DG 28:1

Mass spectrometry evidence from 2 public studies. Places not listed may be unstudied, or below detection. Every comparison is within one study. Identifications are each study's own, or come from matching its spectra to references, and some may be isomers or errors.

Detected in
- breast milk (Homo sapiens) [1 study]

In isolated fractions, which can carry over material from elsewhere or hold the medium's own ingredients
- abdomen, cuticle surface (Drosophila melanogaster) [1 study]
- adult, cuticle surface (Drosophila melanogaster) [1 study]